**Metabolites in fresh human semen before liquefaction (reverse-phase LC-MS, positive mode)**

Semen from healthy donors was sampled straight after ejaculation, before the clot that forms on ejaculation had been dissolved by prostatic proteases. Metabolites were extracted with methanol/water, with the sperm cells mechanically disrupted during extraction, so the extract covers both seminal plasma and sperm. The extracts were run on reverse-phase liquid chromatography with positive-mode electrospray mass spectrometry, and compounds were named by matching against spectral libraries.

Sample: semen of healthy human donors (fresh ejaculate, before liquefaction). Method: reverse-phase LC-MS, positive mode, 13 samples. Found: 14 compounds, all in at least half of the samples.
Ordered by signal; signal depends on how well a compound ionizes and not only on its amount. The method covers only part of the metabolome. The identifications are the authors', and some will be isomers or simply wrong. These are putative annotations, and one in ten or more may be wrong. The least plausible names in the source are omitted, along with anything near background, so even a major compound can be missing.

LPC 16:0
LPE 18:1
LPC 18:0
Glycerophosphocholine
LPE P-16:0
LPC 18:1
LPE 20:1
LPE O-16:0
LPC 20:2
Phosphocholine
Adenosine
LPC 20:3
CAR 16:0
LPC 17:0

Lysophosphatidylcholines, led by LPC 16:0, make up much of the list, together with lysophosphatidylethanolamines that include ether-linked and plasmalogen forms. Glycerophosphocholine and phosphocholine are typical of seminal fluid: the first is secreted largely by the epididymis and the second by the seminal vesicles. The list holds confidently named compounds from a single chromatographic mode, and reverse-phase separation favours less polar compounds, so very polar metabolites such as sugars, citrate and polyamines are likely underrepresented.